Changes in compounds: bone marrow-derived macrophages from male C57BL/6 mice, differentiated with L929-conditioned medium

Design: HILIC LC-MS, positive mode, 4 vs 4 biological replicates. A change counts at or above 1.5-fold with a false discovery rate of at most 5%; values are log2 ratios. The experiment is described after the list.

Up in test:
  CAR 18:2: +1.4, 4/4 agree
  CAR 3:0: +1.2, 4/4 agree
  Argininosuccinic acid: +1.1, 4/4 agree
  CAR 16:1: +1.0, 4/4 agree
  S-Adenosylmethionine: +1.0, 4/4 agree
  NADH: +0.9, 4/4 agree
  Hypotaurine: +0.7, 4/4 agree
  Glutamic acid: +0.6, 4/4 agree
  CAR 18:1: +0.6, 4/4 agree
  CAR 14:0: +0.6, 4/4 agree

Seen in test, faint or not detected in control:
  IMP: 4/4 replicates

The comparison: LPS (6 h) vs unstimulated. Bone marrow-derived macrophages from male C57BL/6 mice were stimulated with 100 ng/ml lipopolysaccharide for 6 h and compared with unstimulated cells. LPS engages Toll-like receptor 4 and triggers a pro-inflammatory metabolic program. Metabolites were measured by HILIC LC-MS in positive ion mode.

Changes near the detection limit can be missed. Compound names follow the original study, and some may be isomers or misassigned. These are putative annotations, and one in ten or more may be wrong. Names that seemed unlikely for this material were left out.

Several acylcarnitines increase, from propionylcarnitine to long-chain unsaturated species, which points to altered fatty acid handling. Argininosuccinate, which recycles citrulline back to arginine, rises, as do S-adenosylmethionine and NADH. IMP was detected only in LPS-treated cells.